Title: Metabolite changes after CHML knockout in human Huh7 liver cancer cells (positive-mode LC-MS)

CHML encodes Rab escort protein 2, which helps attach geranylgeranyl lipid anchors to Rab GTPases that direct vesicle trafficking. In this study it was implicated in the migration and invasion of liver cancer cells. CHML was knocked out by gene editing in the Huh7 hepatoma line. Methanol extracts of knockout and parental cells were compared by untargeted positive-mode LC-MS.

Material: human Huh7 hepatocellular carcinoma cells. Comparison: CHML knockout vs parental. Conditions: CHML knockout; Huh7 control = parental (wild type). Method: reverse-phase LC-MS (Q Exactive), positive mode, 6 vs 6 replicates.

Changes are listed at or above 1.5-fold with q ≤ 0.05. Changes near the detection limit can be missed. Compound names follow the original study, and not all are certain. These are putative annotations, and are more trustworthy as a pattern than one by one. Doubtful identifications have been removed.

Of 82 compounds tested, 5 were higher and 7 lower in “CHML knockout” than in “Huh7 control”.

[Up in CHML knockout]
- CAR 3:0: 2.4-fold, q=0.0002
- 3-Hydroxyisovalerylcarnitine: 2.1-fold, q=0.0002
- CAR 2:0: 1.7-fold, q=0.04
- CAR 6:0: 1.6-fold, q=0.01
- GDP: 1.6-fold, q=0.02

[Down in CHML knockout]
- Guanine: 27-fold, q=2e-07
- Pantothenic acid: 3.5-fold, q=0.007
- Tyrosine: 3.3-fold, q=0.0002
- 5'-Methylthioadenosine: 2.2-fold, q=0.01
- N-Acetylglutamine: 1.8-fold, q=0.01
- Glutamine: 1.7-fold, q=0.02
- SM 18:1;O2/18:0: 1.6-fold, q=0.04

Several short-chain acylcarnitines are higher in the knockout, including acetyl-, propionyl-, hexanoyl- and hydroxyisovaleryl-carnitine. Guanine drops most sharply, and pantothenic acid, tyrosine and glutamine are also lower. The knockout is a single edited line compared with the parental cells, so clonal variation could contribute.